== Methyl phosphate ==

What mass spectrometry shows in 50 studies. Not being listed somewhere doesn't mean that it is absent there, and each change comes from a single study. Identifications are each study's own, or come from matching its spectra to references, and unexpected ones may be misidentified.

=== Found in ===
- blood serum (Homo sapiens)	5 studies
- blood serum (Mus musculus)	5 studies
- liver (Mus musculus)	3 studies
- feces (Homo sapiens)	2 studies
- cecal contents (Mus musculus)	2 studies
- gastrocnemius muscle (Mus musculus)	2 studies
- quadriceps muscle (Mus musculus)	2 studies
- brain (Mus musculus)	2 studies
- leaf (Amaranthus caudatus)	1 study
- seed (Amaranthus caudatus)	1 study
- leaf (Amaranthus cruentus)	1 study
- seed (Amaranthus cruentus)	1 study
- leaf (Amaranthus hypochondriacus)	1 study
- seed (Amaranthus hypochondriacus)	1 study
- taproot (Beta vulgaris)	1 study
- whole body (Drosophila melanogaster)	1 study
- head (Drosophila melanogaster)	1 study
- feces (Felis catus)	1 study
- HEK293 cells (Homo sapiens)	1 study
- bronchial epithelial lining fluid (Homo sapiens)	1 study
- Ramos cells (Homo sapiens)	1 study
- PC-3M cells (Homo sapiens)	1 study
- skin (Homo sapiens)	1 study
- patient-derived xenograft tumor (Homo sapiens with Mus musculus)	1 study
- breast tumor (Homo sapiens)	1 study
- meconium (Homo sapiens)	1 study
- blood plasma (Homo sapiens)	1 study
- leukocytes (Homo sapiens)	1 study
- MCF-7 cells (Homo sapiens)	1 study
- MDA-MB-231 cells (Homo sapiens)	1 study
- glioblastoma xenograft (Homo sapiens with Mus musculus)	1 study
- pancreas (Homo sapiens)	1 study
- Panc 10.05 cells (Homo sapiens)	1 study
- ISE6 cells (Ixodes scapularis)	1 study
- ISE6 cells (Ixodes scapularis with Anaplasma phagocytophilum)	1 study
- ISE6 cells (Ixodes scapularis with Borrelia burgdorferi)	1 study
- ISE6 cells (Ixodes scapularis with Rickettsia buchneri)	1 study
- seed (Medicago truncatula)	1 study
- MSIE cells (Mus musculus)	1 study
- lung (Mus musculus)	1 study
- blood plasma (Mus musculus)	1 study
- lens (Mus musculus)	1 study
- lens fiber cells (Mus musculus)	1 study
- epididymal white adipose tissue (Mus musculus)	1 study
- skeletal muscle (Mus musculus)	1 study
- visceral white adipose tissue (Mus musculus)	1 study
- prostate (Mus musculus)	1 study
- placenta (Mus musculus)	1 study
- fetal serum (Mus musculus)	1 study
- cerebral cortex (Mus musculus)	1 study
- embryonic fibroblasts (Mus musculus)	1 study
- striatum (Mus musculus)	1 study
- heart (Mus musculus)	1 study
- feces (Mus musculus)	1 study
- grain (Oryza sativa)	1 study
- cecal content (Rattus norvegicus)	1 study
- blood serum (Rattus norvegicus)	1 study
- blood serum (Sus scrofa)	1 study
- heart (Sus scrofa)	1 study
- leaf (Vitis vinifera)	1 study
- supragingival dental plaque (microbial community with Homo sapiens)	1 study

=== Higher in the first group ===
- antibiotic treatment vs untreated, in feces of female C57BL/6J mice: 1.8x (n=8)
- acute wound edge day 7 vs unwounded skin, in skin biopsies from the lower leg of older human adults: 1.6x (n=13)
- acute wound edge day 7 vs day 1, in skin biopsies from the lower leg of older human adults: 1.5x (n=13)
- chronic venous ulcer edge vs unwounded skin, in skin biopsies from the lower leg of older human adults: 3.4x (n=9)
- high sugar diet (7 days) vs control diet, both fasted, in bodies (thorax and abdomen) of adult male Drosophila melanogaster (w1118CS): 1.6x (n=5)

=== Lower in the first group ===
- high sugar diet (7 days) vs control diet, both refed with glucose, in heads of adult male Drosophila melanogaster (w1118CS): 2.1x (n=5)
- Hi-MYC vs wild type, both on control diet, in dorsolateral prostate lobes of 24-week-old FVB mice: 1.8x (n=6)
- high-fat diet vs standard diet, wild type, in skeletal muscle of adult male C57BL/6J mice: 1.5x (n=5)
- storage at 12 °C vs 5 °C, both for 120 d, in taproots of greenhouse-grown sugarbeet (Beta vulgaris) plants: 1.6x (n=6)